Serum metabolites after cholecystectomy versus sham operation in C57BL/6 mice, negative-mode LC-MS

The gallbladder stores bile between meals and releases it on feeding. Removing it lets bile acids flow continuously through the enterohepatic circulation. Mice had their gallbladder removed or underwent a sham operation, and were then kept for six weeks on an experimental diet with feeding restricted to the dark phase. Serum was then profiled by untargeted reverse-phase LC-MS in negative ion mode.

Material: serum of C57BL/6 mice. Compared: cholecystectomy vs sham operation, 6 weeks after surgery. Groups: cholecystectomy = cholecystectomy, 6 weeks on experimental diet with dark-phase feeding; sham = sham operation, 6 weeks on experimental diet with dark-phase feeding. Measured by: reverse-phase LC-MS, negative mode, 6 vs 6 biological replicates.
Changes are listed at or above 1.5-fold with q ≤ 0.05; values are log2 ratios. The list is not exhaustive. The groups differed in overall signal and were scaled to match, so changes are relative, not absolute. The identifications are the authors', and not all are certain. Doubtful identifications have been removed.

Of 83 compounds compared, 11 were higher and 3 lower in “cholecystectomy” than in “sham”.

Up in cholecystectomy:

| metabolite | log2 fold change | same direction in |
| --- | --- | --- |
| Daidzein | +3.8 | 6/6 |
| Phenylpyruvic acid | +2.3 | 6/6 |
| Arginine | +2.0 | 6/6 |
| N-Lactoyl-phenylalanine | +1.5 | 6/6 |
| Taurochenodeoxycholic acid | +1.5 | 6/6 |
| Malic acid | +1.1 | 6/6 |
| Glycerol 3-phosphate | +1.1 | 6/6 |
| Tyrosine | +1.1 | 6/6 |
| Riboflavin | +1.0 | 6/6 |
| Ornithine | +0.8 | 6/6 |
| LPE 18:2 | +0.8 | 6/6 |

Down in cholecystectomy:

| metabolite | log2 fold change | same direction in |
| --- | --- | --- |
| 3-Hydroxydecanoic acid | -1.0 | 5/6 |
| Myristic acid | -0.8 | 6/6 |
| LPC 20:3 | -0.7 | 6/6 |

Taurochenodeoxycholic acid, a conjugated bile acid, is higher after cholecystectomy, which fits a faster enterohepatic cycling of bile. The largest rise is in daidzein, a soy isoflavone from the diet. Its serum level depends on intake, gut bacteria and biliary recycling of its conjugates, so it should not be read as a host-made metabolite. Arginine, ornithine, tyrosine and phenylpyruvic acid are also higher, while 3-hydroxydecanoic and myristic acid are lower.